Metabolites in leaves of the grass Arrhenatherum elatius (false oat-grass) from a grassland biodiversity experiment

Leaves of false oat-grass were collected at peak biomass from plots of the Jena Experiment, a long-running German grassland experiment whose plots hold 1 to 60 sown species. Leaves were frozen in liquid nitrogen, freeze-dried, extracted in aqueous methanol and profiled by untargeted reversed-phase LC-MS in positive mode. The study asked whether surrounding plant diversity changes how much a plant invests in chemical and physical defence. Here, individuals from plots of different species richness are considered together.

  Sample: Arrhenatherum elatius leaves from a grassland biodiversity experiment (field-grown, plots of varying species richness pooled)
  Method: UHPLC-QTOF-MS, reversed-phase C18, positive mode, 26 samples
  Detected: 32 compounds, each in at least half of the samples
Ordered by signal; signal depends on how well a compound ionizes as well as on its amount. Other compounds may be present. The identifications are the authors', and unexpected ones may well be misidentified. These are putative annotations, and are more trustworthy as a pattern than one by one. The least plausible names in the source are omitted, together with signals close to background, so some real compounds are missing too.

Orientin; Glutamic acid; LPC 16:0; Vitexin; LPC 18:3; LPE 18:2; LPE 16:0; Tricin; Quinic acid; LPE 18:3; Aspartic acid; Vicenin-1; Tricin 4'-O-(erythro-beta-guaiacylglyceryl) ether; 3-O-Feruloylquinic acid; Tyrosine; 13-HOTrE; Adenine; Roseoside; Pantothenic acid.
Ferulic acid; Glutamine; Luteolin 7-glucoside: seen in 17 of 26; Leu-Val: seen in 23 of 26; MGMG 18:2: seen in 17 of 26; LPE 18:0: seen in 25 of 26; LPE 18:1; Ser-Ile: seen in 24 of 26; Ile-Pro: seen in 24 of 26; Thr-Leu: seen in 24 of 26; gamma-Glu-Val; Leu-Leu: seen in 23 of 26; Pyridoxine: seen in 25 of 26.

The flavone C-glycoside orientin leads the annotated signals, followed by glutamic acid and LPC 16:0. The flavone C-glycosides vitexin and vicenin-1, the flavone tricin and a tricin-lignan ether also appear, a pattern typical of grass leaves, alongside lysophospholipids and free amino acids. Names come from in silico matching of fragmentation spectra and are putative, and ionisation efficiency differs between compounds, so intensity ranks are not amounts.